PI 16:0_16:1

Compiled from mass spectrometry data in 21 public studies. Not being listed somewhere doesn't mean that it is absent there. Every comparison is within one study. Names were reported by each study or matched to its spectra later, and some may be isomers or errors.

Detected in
- blood plasma (Homo sapiens) [4 studies]
- cultured cells (Candida albicans) [2 studies]
- cultured cells (Candida glabrata) [1 study]
- whole adult (Drosophila melanogaster) [1 study]
- blood (Homo sapiens) [1 study]
- HCCLM3 cells (Homo sapiens) [1 study]
- HEK293T cells (Homo sapiens) [1 study]
- colorectal tumor (Homo sapiens) [1 study]
- LIM1215 cells (Homo sapiens) [1 study]
- NCI-H460 cells (Homo sapiens) [1 study]
- HEC-1-B cells (Homo sapiens) [1 study]
- breast cancer cell lines (Homo sapiens) [1 study]
- skin wound (Mus musculus) [1 study]
- skin (Mus musculus) [1 study]
- colon (Mus musculus) [1 study]
- blood serum (Mus musculus) [1 study]
- blubber (Tursiops truncatus) [1 study]

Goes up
- early-stage lung adenocarcinoma tumour vs paired normal adjacent tissue, in resected lung tissue from patients with early-stage lung adenocarcinoma: 1.7-fold (n=65)

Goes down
- pre-IBD (high-fat diet plus antibiotics) vs healthy control, in colon tissue of mice: 3.9-fold (n=6)